## Metabolites annotated in serum of aged Wistar rats (reverse-phase LC-MS, positive ion mode)

Serum was collected from 21-month-old male Wistar rats, pooled across three groups. One group received Amalaki rasayana, an Ayurvedic preparation made from Indian gooseberry (Phyllanthus emblica) fruit processed with ghee and honey, by mouth for 18 months. A second group received ghee plus honey alone, and a third was left untreated. Metabolites were annotated by accurate mass and, where possible, fragmentation against a metabolome database.

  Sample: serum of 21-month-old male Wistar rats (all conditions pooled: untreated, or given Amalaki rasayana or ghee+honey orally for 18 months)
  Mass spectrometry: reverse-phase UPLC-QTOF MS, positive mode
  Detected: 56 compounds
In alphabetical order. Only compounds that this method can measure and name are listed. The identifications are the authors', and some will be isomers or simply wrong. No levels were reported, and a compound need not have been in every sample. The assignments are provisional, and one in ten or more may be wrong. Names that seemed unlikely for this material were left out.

  13-HODE
  alpha-Linolenic acid
  Arachidonic acid
  Arginine
  Biliverdin
  CAR 10:0
  CAR 12:0
  CAR 14:1
  CAR 14:2
  CAR 18:0
  CAR 18:2
  Cer 18:1;O2/16:0
  Cholesterol
  Cholic acid
  Citric acid
  Creatine
  Cytidine
  Deoxycytidine
  Docosapentaenoic acid
  FA 20:3
  gamma-Glu-Val
  Glycerophosphocholine
  Homoarginine
  Kynurenic acid
  LPC 14:0
  LPC 15:0
  LPC 17:0
  LPC 18:1
  LPC 18:3
  LPC 20:3
  LPC 20:4
  LPC 20:5
  LPC 22:4
  LPC 22:5
  LPC O-18:0
  LPC O-18:1
  LPE 16:0
  LPE 18:0
  LPE 18:1
  LPE 18:2
  LPE 20:4
  LPE 22:6
  LPI 16:0
  LPI 18:1
  LPI 20:4
  MG 20:4
  N1-Methyl-4-pyridone-3-carboxamide
  Nicotinamide
  Oleoyl ethanolamide
  Pantothenic acid
  Pro-Hyp
  Riboflavin
  Sphinganine
  Stachydrine
  Thymidine
  Uridine

Lysophospholipids dominate the list, especially lysophosphatidylcholines and lysophosphatidylethanolamines, together with a series of acylcarnitines, as expected for serum. Stachydrine, a plant betaine, most likely comes from plant material in the diet. Annotations are putative and rest on mass matching, with fragment confirmation for only some.